# Headspace volatiles of Tuber magnatum (white truffle) fruiting bodies measured by PTR-TOF-MS

Fruiting bodies of the Italian white truffle, Tuber magnatum, were collected from northern (Alba), central (San Miniato) and southern (Isernia) Italy over several harvest seasons. The volatile organic compounds they released into the surrounding air were analysed by proton transfer reaction time-of-flight mass spectrometry. This method ionises volatiles by transferring a proton from hydronium ions and detects them by mass without chromatographic separation, so compound names are putative assignments based on the measured ion formula. The aroma of this truffle is prized, and sulfur volatiles are central to it.

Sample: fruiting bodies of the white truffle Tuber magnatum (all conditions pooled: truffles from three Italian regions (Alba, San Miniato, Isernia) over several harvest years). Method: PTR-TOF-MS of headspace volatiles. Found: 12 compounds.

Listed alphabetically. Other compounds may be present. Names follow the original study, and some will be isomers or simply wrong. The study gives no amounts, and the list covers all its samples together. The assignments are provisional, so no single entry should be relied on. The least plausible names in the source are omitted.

1-Octen-3-one
2-Methylbutanal
Acetaldehyde
Acetic acid
Acetone
Butanone
Dimethyl sulfide
Dimethyl sulfoxide
Ethanol
Isobutanol
Methanethiol
Methional

Several of the names are sulfur volatiles: methanethiol, dimethyl sulfide, dimethyl sulfoxide and methional. These sit alongside 1-octen-3-one, a typical fungal C8 ketone, and small alcohols, aldehydes and ketones such as ethanol, acetaldehyde and isobutanol. Because assignments rest on ion mass alone, isomers cannot be told apart; for example, the signal called 2-methylbutanal could equally come from 3-methylbutanal.